## Deoxynivalenol effects on wheat ear metabolites at 24 h in near-isogenic line C4

Fusarium head blight fungi produce deoxynivalenol, a trichothecene that inhibits ribosomal protein synthesis and helps the infection spread through the wheat spike. Here flowering ears of line C4 were given 1 mg of the toxin or water on central florets and bagged to keep them humid. The treated spikelets with rachis were collected after one day. C4 is one of four near-isogenic lines that carry different combinations of the resistance loci Fhb1 and Qfhs.ifa-5A and is closest genetically to the cultivar Remus.

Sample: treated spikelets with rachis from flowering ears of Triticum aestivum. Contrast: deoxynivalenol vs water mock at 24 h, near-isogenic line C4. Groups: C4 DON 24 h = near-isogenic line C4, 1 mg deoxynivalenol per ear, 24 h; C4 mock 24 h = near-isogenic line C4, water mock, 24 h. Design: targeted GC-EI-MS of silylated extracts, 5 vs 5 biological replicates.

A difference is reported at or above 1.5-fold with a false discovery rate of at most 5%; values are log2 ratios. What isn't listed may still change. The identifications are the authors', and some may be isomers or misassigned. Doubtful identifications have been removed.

Of 46 compounds tested, 10 were higher and 1 lower in “C4 DON 24 h” than in “C4 mock 24 h”.

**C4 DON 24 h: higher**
Lysine  +1.7, 5/5 agree
Isoleucine  +1.7, 5/5 agree
Putrescine  +1.2, 5/5 agree
Tryptophan  +1.1, 5/5 agree
Tyrosine  +1.1, 5/5 agree
Methionine  +1.0, 5/5 agree
Proline  +0.9, 5/5 agree
Valine  +0.9, 5/5 agree
Phenylalanine  +0.9, 5/5 agree
Threonine  +0.8, 5/5 agree

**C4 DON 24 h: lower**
Inositol phosphate  -0.7, 5/5 agree

Lysine and isoleucine increase more than threefold. Putrescine, tryptophan and tyrosine are each about twofold higher, along with methionine, proline, valine, phenylalanine and threonine. Inositol phosphate decreases.